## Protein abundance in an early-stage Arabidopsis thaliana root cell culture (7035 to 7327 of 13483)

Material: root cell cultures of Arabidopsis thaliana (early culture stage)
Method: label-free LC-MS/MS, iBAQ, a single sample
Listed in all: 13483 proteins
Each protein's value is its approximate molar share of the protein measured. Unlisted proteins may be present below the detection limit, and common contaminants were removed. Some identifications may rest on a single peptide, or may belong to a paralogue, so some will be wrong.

Rank,Gene,Accession,Protein,Amount (ppm)
7035,GHR1,C0LGQ9,LRR receptor-like serine/threonine-protein kinase GHR1,7
7036,GTE7,Q7Y214,Transcription factor GTE7,7
7037,At2g03667,AT2G03667,Asparagine synthase family protein,6.9
7038,BZIP68,Q84LG2,bZIP transcription factor 68,6.9
7039,JMJ29,C0SV12,Lysine-specific demethylase JMJ29,6.9
7040,At3g03150,AT3G03150,(thale cress) hypothetical protein,6.9
7041,At1g18440,Q8GW64,"Peptidyl-tRNA hydrolase, chloroplastic",6.9
7042,At5g11700,AT5G11700,Uncharacterized protein At5g11700,6.9
7043,VPS60-2,Q9FMC5,Vacuolar protein sorting-associated protein 60.2,6.9
7044,OEP21A,Q6ID99,"Outer envelope pore protein 21A, chloroplastic",6.9
7045,WIP3,Q94AV5,WPP domain-interacting protein 3,6.9
7046,EXL5,Q9SII5,Protein EXORDIUM-like 5,6.9
7047,At3g13700,AT3G13700,RNA-binding (RRM/RBD/RNP motifs) family protein,6.9
7048,MAP70.2,Q8L7S4,Microtubule-associated protein 70-2,6.9
7049,ORP3A,Q9LZM1,Oxysterol-binding protein-related protein 3A,6.9
7050,At1g51745,P59278,Uncharacterized protein At1g51745,6.9
7051,At4g11800,AT4G11800,Uncharacterized protein AT4g11800,6.9
7052,At1g14310,AT1G14310,F14L17.7 protein,6.9
7053,CTL1,Q9MA41,Chitinase-like protein 1,6.9
7054,At5g57410,AT5G57410,(thale cress) hypothetical protein,6.9
7055,At3g15720,Q9LW07,Probable polygalacturonase At3g15720,6.9
7056,At5g24810,AT5G24810,ABC1 family protein,6.9
7057,At5g42370,AT5G42370,PhoD-like phosphatase metallophosphatase domain-containing protein,6.9
7058,At2g39805,AT2G39805,Protein YIP,6.9
7059,SHI,Q9XGX0,Protein SHORT INTERNODES,6.9
7060,At5g56120,AT5G56120,Uncharacterized protein,6.9
7061,At2g44920,O22160,"Thylakoid lumenal 15 kDa protein 1, chloroplastic",6.9
7062,At3g26360,AT3G26360,Ribosomal protein S21 family protein,6.9
7063,At2g26730,O48788,Probable inactive receptor kinase At2g26730,6.9
7064,SQE1,Q9SM02,Squalene epoxidase 1,6.9
7065,BHLH130,Q66GR3,Transcription factor bHLH130,6.9
7066,SBT2.6,Q9SZV5,Subtilisin-like protease SBT2.6,6.9
7067,GAUT11,Q949Q1,Hexosyltransferase GAUT11,6.9
7068,At1g11630,Q9SAB4,"Pentatricopeptide repeat-containing protein At1g11630, mitochondrial",6.9
7069,MAP65-7,Q8L836,65-kDa microtubule-associated protein 7,6.9
7070,AT4G16330,AT4G16330,,6.8
7071,At4g24175,AT4G24175,Uncharacterized protein,6.8
7072,At3g56030,Q9LY43,"Pentatricopeptide repeat-containing protein At3g56030, mitochondrial",6.8
7073,GMT1,Q9LY62,Glycosylinositol phosphorylceramide mannosyl transferase 1,6.8
7074,At3g18390,AT3G18390,EMB1865,6.8
7075,At5g03970,Q94A64,F-box protein At5g03970,6.8
7076,At4g10300,AT4G10300,(S)-ureidoglycine aminohydrolase cupin domain-containing protein,6.8
7077,At4g29400,AT4G29400,Oxidoreductase/transition metal ion-binding protein (DUF3531),6.8
7078,OFUT16,Q949U4,O-fucosyltransferase 16,6.8
7079,At2g44970,AT2G44970,Uncharacterized protein At2g44970,6.8
7080,KCS9,Q9SIX1,3-ketoacyl-CoA synthase 9,6.8
7081,HMG1,P14891,3-hydroxy-3-methylglutaryl-coenzyme A reductase 1,6.8
7082,At4g36080,AT4G36080,ATM-like protein,6.8
7083,TEN1,Q6NME7,CST complex subunit TEN1,6.8
7084,BGLU15,O64879,Beta-glucosidase 15,6.8
7085,anac044,AT3G01600,,6.8
7086,At5g65120,AT5G65120,(thale cress) hypothetical protein,6.8
7087,WDL2,Q9ASW8,Protein WVD2-like 2,6.8
7088,At3g12170,AT3G12170,Chaperone DnaJ-domain superfamily protein,6.8
7089,LAF3,A0A1I9LN01,Protein LONG AFTER FAR-RED 3,6.8
7090,AT5G47400,AT5G47400,,6.8
7091,PP2B11,Q949S5,F-box protein PP2-B11,6.8
7092,CITRX,Q9M7X9,"Thioredoxin-like protein CITRX, chloroplastic",6.8
7093,At5g24760,Q8LEB2,Alcohol dehydrogenase-like 6,6.8
7094,DGK1,Q39017,Diacylglycerol kinase 1,6.8
7095,At3g25580,AT3G25580,Thioredoxin domain-containing protein,6.8
7096,At4g28070,AT4G28070,AFG1-like ATPase family protein,6.8
7097,At1g06620,Q84MB3,1-aminocyclopropane-1-carboxylate oxidase homolog 1,6.8
7098,PDS5D,A8MRD9,Sister chromatid cohesion protein PDS5 homolog D,6.8
7099,PAP15,Q9SFU3,Purple acid phosphatase 15,6.8
7100,SCPL50,Q9M9Q6,Serine carboxypeptidase-like 50,6.8
7101,FC2,O04921,"Ferrochelatase-2, chloroplastic",6.7
7102,DRIP1,Q9M9Y4,E3 ubiquitin protein ligase DRIP1,6.7
7103,At4g16535,AT4G16535,Leukocyte receptor cluster-like protein,6.7
7104,ACO4,Q06588,1-aminocyclopropane-1-carboxylate oxidase 4,6.7
7105,At1g53710,AT1G53710,Calcineurin-like metallo-phosphoesterase superfamily protein,6.7
7106,PILS3,Q9C9K5,Protein PIN-LIKES 3,6.7
7107,HMGB3,P93047,High mobility group B protein 3,6.7
7108,SUC4,Q9FE59,Sucrose transport protein SUC4,6.7
7109,At5g49950,AT5G49950,Alpha/beta-Hydrolases superfamily protein,6.7
7110,YAK1,Q8RWH3,Dual specificity protein kinase YAK1 homolog,6.7
7111,At2g32650,AT2G32650,At2g32650,6.7
7112,At5g63830,AT5G63830,HIT-type domain-containing protein,6.7
7113,AAH,O49434,Allantoate deiminase,6.7
7114,KTN80.3,F4KB17,Katanin p80 WD40 repeat-containing subunit B1 homolog KTN80.3,6.7
7115,TRN2,Q9FIQ5,Protein TORNADO 2,6.7
7116,MAP65-3,Q9FHM4,65-kDa microtubule-associated protein 3,6.7
7117,At4g19190,Q8VZ67,Uncharacterized zinc finger CCHC domain-containing protein At4g19190,6.7
7118,At3g57910,AT3G57910,G-patch domain-containing protein,6.7
7119,NUDT20,Q8VXZ0,"Nudix hydrolase 20, chloroplastic",6.7
7120,CYP37,P82869,"Peptidyl-prolyl cis-trans isomerase CYP37, chloroplastic",6.7
7121,At3g53220,Q8LCH9,Thioredoxin-like 3-3,6.7
7122,At4g35930,Q5XF11,F-box protein At4g35930,6.7
7123,SR,Q2PGG3,Serine racemase,6.7
7124,At2g15590,AT2G15590,Uncharacterized protein,6.7
7125,CABIN1,F4JV59,Calcineurin-binding protein 1,6.7
7126,TFB4,Q8LF41,General transcription and DNA repair factor IIH subunit TFB4,6.7
7127,sks4,AT4G22010,,6.7
7128,At5g11020,AT5G11020,Protein kinase superfamily protein,6.7
7129,At4g24760,AT4G24760,Alpha/beta-Hydrolases superfamily protein,6.7
7130,ABCG6,Q9FNB5,ABC transporter G family member 6,6.6
7131,At2g27590,AT2G27590,Expressed protein,6.6
7132,KIN7K,F4J8L3,"Kinesin-like protein KIN-7K, chloroplastic",6.6
7133,CBSDUF7,Q8RY60,DUF21 domain-containing protein At1g47330,6.6
7134,EB1B,Q9FJJ5,Microtubule-associated protein RP/EB family member 1B,6.6
7135,AHK3,Q9C5U1,Histidine kinase 3,6.6
7136,MAKR2,Q9SH58,Probable membrane-associated kinase regulator 2,6.6
7137,VIPP1,O80796,"Membrane-associated protein VIPP1, chloroplastic",6.6
7138,At3g02060,F4JFJ3,"ATP-dependent DNA helicase At3g02060, chloroplastic",6.6
7139,NAC050,Q9SQX9,NAC domain containing protein 50,6.6
7140,At3g23910,AT3G23910,"HAPp48,5 protein",6.6
7141,At3g24315,AT3G24315,Sec20 C-terminal domain-containing protein,6.6
7142,PHR1,Q94CL7,Protein PHOSPHATE STARVATION RESPONSE 1,6.6
7143,At5g52890,AT5G52890,AT hook motif-containing protein,6.6
7144,AT5G43680,AT5G43680,,6.6
7145,TPST,Q3EDG5,Protein-tyrosine sulfotransferase,6.6
7146,At2g24830,Q9SK49,Zinc finger CCCH domain-containing protein 22,6.6
7147,At1g27050,P0CJ66,Uncharacterized protein At1g27050,6.6
7148,PDCB3,Q9FZ86,PLASMODESMATA CALLOSE-BINDING PROTEIN 3,6.6
7149,At5g12010,AT5G12010,AT5g12010/F14F18_180,6.6
7150,At1g06690,Q94A68,"Uncharacterized oxidoreductase At1g06690, chloroplastic",6.6
7151,AT5G11720,AT5G11720,,6.6
7152,KOR,Q38890,Endoglucanase 25,6.6
7153,At4g01090,AT4G01090,AT4G01090 protein,6.6
7154,At5g07360,AT5G07360,Amidase family protein,6.6
7155,ARP3,Q9SAF1,Actin-related protein 3,6.6
7156,At1g19710,AT1G19710,(thale cress) hypothetical protein,6.6
7157,AGO2,Q9SHF3,Protein argonaute 2,6.6
7158,CPFTSY,O80842,"Cell division protein FtsY homolog, chloroplastic",6.6
7159,RTNLB13,O64837,Reticulon-like protein B13,6.6
7160,At5g14460,AT5G14460,tRNA pseudouridine(55) synthase,6.6
7161,At1g66320,Q9C8Y5,FBD-associated F-box protein At1g66320,6.6
7162,At2g16250,C0LGK4,Probable LRR receptor-like serine/threonine-protein kinase At2g16250,6.6
7163,At2g20410,AT2G20410,Expressed protein,6.6
7164,At4g27340,Q6NQ64,tRNA (guanine(37)-N(1))-methyltransferase 2,6.6
7165,CAM1,AT5G37780,,6.5
7166,CNGC5,Q8RWS9,Probable cyclic nucleotide-gated ion channel 5,6.5
7167,HXK3,Q9LPS1,Hexokinase-3,6.5
7168,PYRR,Q9STY4,"Riboflavin biosynthesis protein PYRR, chloroplastic",6.5
7169,TPS8,Q0WUI9,"Probable alpha,alpha-trehalose-phosphate synthase [UDP-forming] 8",6.5
7170,SKIP5,Q94FT2,F-box protein SKIP5,6.5
7171,ANN6,Q9LX08,Annexin D6,6.5
7172,LAC8,Q9LFD2,Laccase-8,6.5
7173,CDKD-3,Q9LMT0,Cyclin-dependent kinase D-3,6.5
7174,At1g75460,AT1G75460,ATP-dependent protease La (LON) domain protein,6.5
7175,APF1,Q8VYV9,Aspartyl protease family protein 1,6.5
7176,At2g37460,Q9ZUS1,WAT1-related protein At2g37460,6.5
7177,PHL,F4IDB2,Protein PHYTOCHROME-DEPENDENT LATE-FLOWERING,6.5
7178,SKI2,F4JAA5,DExH-box ATP-dependent RNA helicase DExH11,6.5
7179,At5g61950,AT5G61950,C2H2-type domain-containing protein,6.5
7180,At5g61310,Q9FLK2,Probable cytochrome c oxidase subunit 5C-3,6.5
7181,At2g43540,AT2G43540,At2g43540,6.5
7182,CK1,Q9M9H6,Probable choline kinase 1,6.5
7183,MLN51,Q93ZJ9,Protein MLN51 homolog,6.5
7184,NAC016,A4FVP6,NAC domain-containing protein 16,6.5
7185,At1g29220,AT1G29220,Transcriptional regulator family protein,6.5
7186,MEX1,Q9LF50,"Maltose excess protein 1, chloroplastic",6.5
7187,AT1G62085,AT1G62085,,6.5
7188,FLZ15,Q9FH22,FCS-Like Zinc finger 15,6.5
7189,AT5G02710,AT5G02710,,6.5
7190,ANL2,Q0WV12,Homeobox-leucine zipper protein ANTHOCYANINLESS 2,6.5
7191,AT3G60540,AT3G60540,,6.5
7192,At4g08455,Q6DBN1,BTB/POZ domain-containing protein At4g08455,6.5
7193,At3g62080,AT3G62080,Uncharacterized protein At3g62080,6.5
7194,At3g27520,AT3G27520,Cryptic loci regulator,6.5
7195,TMN5,F4HW17,Transmembrane 9 superfamily member 5,6.5
7196,WRKY57,Q9C983,Probable WRKY transcription factor 57,6.5
7197,CCZ1A,F4I2S4,Vacuolar fusion protein CCZ1 homolog A,6.5
7198,At2g18245,AT2G18245,Alpha/beta-Hydrolases superfamily protein,6.5
7199,LPA3,Q8H0W0,Protein LPA3,6.4
7200,GLIP6,Q9C996,GDSL esterase/lipase 6,6.4
7201,At2g34460,Q8H124,"Uncharacterized protein At2g34460, chloroplastic",6.4
7202,At3g61480,AT3G61480,"Quinoprotein amine dehydrogenase, beta chain-like RIC1-like guanyl-nucleotide exchange factor",6.4
7203,INVD,F4I2X9,Probable alkaline/neutral invertase D,6.4
7204,CLPX2,F4K7F6,"CLP protease regulatory subunit CLPX2, mitochondrial",6.4
7205,UGT84A2,Q9LVF0,UDP-glycosyltransferase 84A2,6.4
7206,At5g60610,Q9FF58,FBD-associated F-box protein At5g60610,6.4
7207,PPC3-1.2,Q9SIU8,Probable protein phosphatase 2C 20,6.4
7208,MIS12,Q2V0Z5,Protein MIS12 homolog,6.4
7209,At5g51840,AT5G51840,RAB6-interacting golgin,6.4
7210,At1g64840,Q9XIR1,F-box/kelch-repeat protein At1g64840,6.4
7211,SEC5B,F4HWE6,Exocyst complex component SEC5B,6.4
7212,PBRP1,O23215,Plant-specific TFIIB-related protein 1,6.4
7213,GNT2,Q9FT88,"Alpha-1,6-mannosyl-glycoprotein 2-beta-N-acetylglucosaminyltransferase",6.4
7214,ABCG35,Q7PC86,ABC transporter G family member 35,6.4
7215,At3g14920,AT3G14920,Peptide N-acetyl-beta-D-glucosaminyl asparaginase amidase A N-terminal domain-containing protein,6.4
7216,BSL3,Q9SHS7,Serine/threonine-protein phosphatase BSL3,6.4
7217,CYCT1-4,Q8GYM6,Cyclin-T1-4,6.4
7218,YSL2,Q6R3K9,Metal-nicotianamine transporter YSL2,6.4
7219,TOP6A,Q9LZ03,DNA topoisomerase 6 subunit A,6.4
7220,At1g68185,AT1G68185,Ubiquitin-like superfamily protein,6.4
7221,CXE4,Q9FX93,"Probable carboxylesterase 4, mitochondrial",6.4
7222,AGAL1,Q9FT97,Alpha-galactosidase 1,6.4
7223,VSR3,O80977,Vacuolar-sorting receptor 3,6.4
7224,AT4G09310,AT4G09310,,6.4
7225,ASK8,Q96287,Shaggy-related protein kinase theta,6.4
7226,TCX6,Q9SL70,Protein tesmin/TSO1-like CXC 6,6.4
7227,CPK4,Q38869,Calcium-dependent protein kinase 4,6.4
7228,At1g32810,AT1G32810,Zinc finger PHD-type domain-containing protein,6.4
7229,TBL2,Q8VYR3,Protein trichome birefringence-like 2,6.4
7230,AT1G61970,AT1G61970,,6.4
7231,At3g47630,AT3G47630,"Phosphatidate cytidylyltransferase, mitochondrial",6.4
7232,At1g63210,Q9CAM1,Transcription elongation factor SPT6-like,6.4
7233,NFYA1,Q9LXV5,Nuclear transcription factor Y subunit A-1,6.4
7234,SCC4,Q9FGN7,Sister chromatid cohesion protein SCC4,6.3
7235,SCL14,Q9XE58,Scarecrow-like protein 14,6.3
7236,DRB2,Q9SKN2,Double-stranded RNA-binding protein 2,6.3
7237,KCS2,Q5XEP9,3-ketoacyl-CoA synthase 2,6.3
7238,At5g63520,Q9FMV0,F-box/LRR-repeat protein At5g63520,6.3
7239,TOP1B,Q9FJ79,DNA topoisomerase 1 beta,6.3
7240,ABIL3,Q6NMC6,Protein ABIL3,6.3
7241,At5g59210,AT5G59210,Myosin heavy chain-like protein,6.3
7242,AT3G61820,AT3G61820,,6.3
7243,AT5G05480,AT5G05480,,6.3
7244,CHLI1,P16127,"Magnesium-chelatase subunit ChlI-1, chloroplastic",6.3
7245,At1g07790,Q9LQQ4,Histone H2B.1,6.3
7246,At2g40860/At2g40870,Q940A2,Protein kinase and PP2C-like domain-containing protein,6.3
7247,VAMP722,P47192,Vesicle-associated membrane protein 722,6.3
7248,PUP11,Q9LPF6,Probable purine permease 11,6.3
7249,At2g41780,AT2G41780,At2g41780,6.3
7250,At3g05070,AT3G05070,At3g05070,6.3
7251,PBP2,O04313,PYK10-binding protein 2,6.3
7252,RABA1G,Q9LK99,Ras-related protein RABA1g,6.3
7253,AT3G61980,AT3G61980,,6.3
7254,At1g55200,AT1G55200,Kinase with adenine nucleotide alpha hydrolases-like domain-containing protein,6.3
7255,SUVH1,Q9FF80,"Histone-lysine N-methyltransferase, H3 lysine-9 specific SUVH1",6.3
7256,SQE3,Q8VYH2,Squalene epoxidase 3,6.3
7257,UGT73B3,Q8W491,UDP-glycosyltransferase 73B3,6.3
7258,TPS25,Q9LIA1,Terpenoid synthase 25,6.3
7259,PDLP1,Q8GXV7,Plasmodesmata-located protein 1,6.3
7260,CYP87A2,AT1G12740,,6.2
7261,IPT8,Q9LJL4,"Adenylate isopentenyltransferase 8, chloroplastic",6.2
7262,At3g54680,AT3G54680,AT3g54680/T5N23_40,6.2
7263,SKIP11,Q8L736,F-box/kelch-repeat protein SKIP11,6.2
7264,At5g67150,AT5G67150,HXXXD-type acyl-transferase family protein,6.2
7265,At1g77060,O49290,"Carboxyvinyl-carboxyphosphonate phosphorylmutase, chloroplastic",6.2
7266,LKR/SDH,Q9SMZ4,Alpha-aminoadipic semialdehyde synthase,6.2
7267,AT4G17420,AT4G17420,,6.2
7268,AT3G49490,AT3G49490,,6.2
7269,KIN2,P31169,Stress-induced protein KIN2,6.2
7270,MAP70.4,Q9LQU7,Microtubule-associated protein 70-4,6.2
7271,At1g53460,AT1G53460,At1g53460/T3F20_21,6.2
7272,At4g33120,AT4G33120,Uncharacterized protein,6.2
7273,At1g71070,AT1G71070,At1g71070/F23N20_6,6.2
7274,XYN2,O80596,"Endo-1,4-beta-xylanase 2",6.2
7275,At5g35560,AT5G35560,UDENN domain-containing protein,6.2
7276,At2g19790,O82201,AP-4 complex subunit sigma,6.2
7277,At4g30490,AT4G30490,AFG1-like ATPase family protein,6.2
7278,At4g25870,AT4G25870,At4g25870,6.2
7279,At3g07140,AT3G07140,GPI transamidase component Gpi16 subunit family protein,6.2
7280,ASHH3,Q945S8,Histone-lysine N-methyltransferase ASHH3,6.2
7281,AL2,Q9SRM4,PHD finger protein ALFIN-LIKE 2,6.2
7282,DRM2,Q9M548,DNA (cytosine-5)-methyltransferase DRM2,6.2
7283,CuAOgamma1,Q8H1H9,Amine oxidase [copper-containing] gamma 1,6.2
7284,At5g12400,AT5G12400,PHD-finger and DNA binding domain-containing protein,6.2
7285,HMA1,Q9M3H5,"Probable cadmium/zinc-transporting ATPase HMA1, chloroplastic",6.2
7286,MIOX2,O82200,Inositol oxygenase 2,6.2
7287,At2g40815,AT2G40815,Calcium-dependent lipid-binding (CaLB domain) family protein,6.2
7288,At3g20380,AT3G20380,TRAF-like family protein,6.2
7289,TPS9,Q9LRA7,"Probable alpha,alpha-trehalose-phosphate synthase [UDP-forming] 9",6.2
7290,SRF3,Q6R2K3,Protein STRUBBELIG-RECEPTOR FAMILY 3,6.2
7291,At1g80030,AT1G80030,AT1G80030 protein,6.2
7292,At1g03530,AT1G03530,H/ACA ribonucleoprotein complex non-core subunit NAF1,6.2
7293,At5g48840,Q9FKB3,Pantoate--beta-alanine ligase,6.2
7294,BCDH BETA1,Q9SAV3,"2-oxoisovalerate dehydrogenase subunit beta 1, mitochondrial",6.2
7295,At1g69980,AT1G69980,At1g69980,6.2
7296,anac103,AT5G64060,,6.2
7297,ALIS1,Q9LTW0,ALA-interacting subunit 1,6.2
7298,At5g07910,AT5G07910,Leucine-rich repeat (LRR) family protein,6.2
7299,At5g65880,AT5G65880,At5g65880,6.1
7300,BGLU10,Q93ZI4,Beta-glucosidase 10,6.1
7301,ACS10,Q9LQ10,Probable aminotransferase ACS10,6.1
7302,At3g27180,AT3G27180,At3g27180,6.1
7303,SNRNP65,Q8RWV8,U11/U12 small nuclear ribonucleoprotein 65 kDa protein,6.1
7304,ABCI17,Q9C9W0,ABC transporter I family member 17,6.1
7305,NPF8.4,Q84WG0,Protein NRT1/ PTR FAMILY 8.4,6.1
7306,NFXL2,Q9FFK8,NF-X1-type zinc finger protein NFXL2,6.1
7307,At1g25520,Q9C6M1,GDT1-like protein 4,6.1
7308,CDP1,Q8VY16,"Plastid division protein CDP1, chloroplastic",6.1
7309,CXE16,Q8LED9,Probable carboxylesterase 16,6.1
7310,BZIP17,O22208,bZIP transcription factor 17,6.1
7311,At1g29960,AT1G29960,Peptidase S26 domain-containing protein,6.1
7312,GAUT4,Q93ZX7,Probable galacturonosyltransferase 4,6.1
7313,INO80,Q8RXS6,Chromatin-remodeling ATPase INO80,6.1
7314,At1g61670,AT1G61670,Lung seven transmembrane receptor family protein,6.1
7315,At1g33270,AT1G33270,Patatin,6.1
7316,BIR2,Q9LSI9,Inactive LRR receptor-like serine/threonine-protein kinase BIR2,6.1
7317,At4g30150,AT4G30150,Urb2/Npa2 family protein,6.1
7318,At1g21770,AT1G21770,Acyl-CoA N-acyltransferases (NAT) superfamily protein,6.1
7319,SMP1,Q9SHY8,Pre-mRNA-splicing factor SLU7-A,6.1
7320,PSKR1,Q9ZVR7,Phytosulfokine receptor 1,6.1
7321,CCME,Q96326,"Cytochrome c-type biogenesis protein CcmE homolog, mitochondrial",6.1
7322,At4g00231,AT4G00231,MEE50,6.1
7323,ATG12B,Q9LVK3,Ubiquitin-like protein ATG12B,6.1
7324,CYP81F2,Q9LVD6,Cytochrome P450 81F2,6.1
7325,DPB,Q9FNY2,Transcription factor-like protein DPB,6.1
7326,At3g48250,Q9STK5,"Pentatricopeptide repeat-containing protein At3g48250, chloroplastic",6.1
7327,ERD2B,Q8VWI1,ER lumen protein-retaining receptor B,6.1